# Metabolites in mucus from duodenal Peyer's patches of Bactrian camels (HILIC positive mode)

Mucus was swabbed from the surface of duodenal Peyer's patches in healthy Bactrian camels after the lumen was rinsed with saline. Peyer's patches are lymphoid follicles that sample luminal antigens, and in this species they occur throughout the small intestine. Extracts were profiled by untargeted HILIC LC-MS/MS in positive ion mode.

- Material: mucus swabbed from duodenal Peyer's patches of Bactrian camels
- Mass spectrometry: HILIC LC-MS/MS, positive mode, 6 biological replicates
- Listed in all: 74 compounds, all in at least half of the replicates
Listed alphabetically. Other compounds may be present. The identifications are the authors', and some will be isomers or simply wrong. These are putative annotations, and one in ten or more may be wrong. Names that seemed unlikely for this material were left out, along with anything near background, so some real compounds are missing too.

- 1-Methylhistamine
- 2-Methylbutyrylcarnitine
- 5'-Methylthioadenosine
- 5-Acetamidovaleric acid
- 5-Hydroxylysine
- 7-Methylguanine
- Adenosine
- ADMA
- ADP
- Ala-Gly
- Ala-Leu
- Ala-Pro
- AMP
- Arginine
- Aspartic acid
- Betaine
- CAR 10:0
- CAR 12:0
- CAR 14:0
- CAR 14:1
- CAR 16:1
- CAR 2:0
- CAR 3:0
- CAR 4:0
- CAR 6:0
- CAR 8:0
- Carnitine
- Choline
- Citrulline
- Creatine
- Cystathionine
- Cystine
- Cytosine
- Deoxyadenosine
- Deoxycarnitine
- Deoxycytidine
- Deoxyinosine
- gamma-Glu-Leu
- Glucosamine
- Glycerophosphocholine
- Glycine
- Glycocholic acid
- Glycodeoxycholic acid
- GMP
- Histamine
- Histidine
- Leucine
- LPC 20:3
- LPC 22:5
- LPE 18:1
- LPE 20:4
- Lysine
- Methionine sulfoxide
- N-Acetylneuraminic acid
- N-Acetylputrescine
- N6-Acetyllysine
- Ornithine
- PC 18:0_22:6
- Phenylalanine
- Phosphocholine
- Pro-Hyp
- Proline
- Pyroglutamic acid
- S-Adenosylmethionine
- Serine
- SM 18:1;O2/14:0
- Sphinganine
- Sphingosine
- Thiamine
- Thymine
- Trimethylamine N-oxide
- Tryptophan
- Tyramine
- Uridine

The list includes free carnitine and a series of acylcarnitines from acetyl to hexadecenoyl (C16:1), as well as choline-containing lipids and related compounds (phosphocholine, glycerophosphocholine and lysophosphatidylcholines). Amines such as histamine, 1-methylhistamine and tyramine are also present. Glycine-conjugated bile acids appear as well.